# FA 18:2;O2

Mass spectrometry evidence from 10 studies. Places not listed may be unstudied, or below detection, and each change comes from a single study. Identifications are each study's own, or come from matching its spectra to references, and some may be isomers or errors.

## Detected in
feces (Mus musculus); 3 studies
whole larva (Bombyx mori); 1 study
intestinal contents (Gallus gallus); 1 study
blood serum (Homo sapiens); 1 study
blood plasma (Homo sapiens); 1 study
intestine (Mus musculus); 1 study
tuber (Solanum tuberosum); 1 study
pasture forage (microbial community); 1 study